Title: Small molecules in blood serum of healthy older adults profiled by GC-MS

Serum was collected from healthy control volunteers enrolled as the comparison group in a Finnish Parkinson's disease cohort. Metabolites were extracted with cold methanol, derivatized with trimethylsilyl groups and measured by gas chromatography–mass spectrometry. Compound names are putative assignments based on spectral library matching rather than confirmation with authentic standards.

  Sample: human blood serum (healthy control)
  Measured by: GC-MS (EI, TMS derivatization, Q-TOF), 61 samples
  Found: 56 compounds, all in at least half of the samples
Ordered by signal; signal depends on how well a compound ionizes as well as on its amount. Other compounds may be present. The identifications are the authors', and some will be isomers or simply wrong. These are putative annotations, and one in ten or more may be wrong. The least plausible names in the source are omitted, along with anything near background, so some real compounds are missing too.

1. Lactic acid [found in 60 of 61]
2. Urea [found in 59 of 61]
3. Cholesterol [found in 59 of 61]
4. Palmitic acid [found in 58 of 61]
5. Phosphate [found in 58 of 61]
6. Stearic acid [found in 60 of 61]
7. Valine [found in 60 of 61]
8. Tyrosine
9. Linoleic acid [found in 60 of 61]
10. Lysine [found in 59 of 61]
11. myo-Inositol [found in 59 of 61]
12. Ornithine [found in 60 of 61]
13. Citric acid
14. Phenylalanine [found in 59 of 61]
15. Leucine [found in 60 of 61]
16. 2-Hydroxybutyric acid
17. Glutamic acid [found in 60 of 61]
18. Glycerol [found in 58 of 61]
19. Proline [found in 59 of 61]
20. Serine [found in 59 of 61]
21. beta-Alanine
22. 3-Hydroxybutyric acid [found in 60 of 61]
23. Isoleucine
24. Threonine [found in 57 of 61]
25. Arachidonic acid [found in 60 of 61]
26. Pyroglutamic acid [found in 60 of 61]
27. Creatinine [found in 60 of 61]
28. Glucose [found in 60 of 61]
29. Docosahexaenoic acid [found in 56 of 61]
30. Cysteine
31. Methionine
32. Glutamine
33. Glyceric acid [found in 60 of 61]
34. trans-4-Hydroxyproline [found in 60 of 61]
35. Asparagine [found in 59 of 61]
36. Glycerol 3-phosphate
37. Ketoleucine [found in 60 of 61]
38. 2-Aminobutyric acid [found in 60 of 61]
39. FA 16:1 [found in 60 of 61]
40. Heptadecanoic acid [found in 60 of 61]
41. Threitol [found in 59 of 61]
42. Uric acid [found in 58 of 61]
43. Glycine [found in 60 of 61]
44. Pipecolic acid
45. Indolelactic acid [found in 60 of 61]
46. Lauric acid
47. Hypoxanthine [found in 60 of 61]
48. 1-Methylhistidine
49. 2-Oxoglutaric acid [found in 60 of 61]
50. Capric acid
51. Fumaric acid [found in 58 of 61]
52. 4-Hydroxyphenyllactic acid [found in 59 of 61]
53. Kynurenine [found in 60 of 61]
54. Malic acid
55. 3-Methyl-2-oxovaleric acid [found in 60 of 61]
56. 3-Methyl-2-oxobutanoic acid [found in 60 of 61]

Lactic acid and urea lead the list, followed by cholesterol, palmitic acid, inorganic phosphate and stearic acid, with amino acids, the ketone body 3-hydroxybutyric acid and citric acid cycle intermediates such as citric, fumaric and malic acids further down. Electron-ionisation signal after silylation depends on how well each compound derivatizes and fragments, so the order is only a rough guide to relative amounts. Glucose can split into several derivative peaks, which may explain its modest position.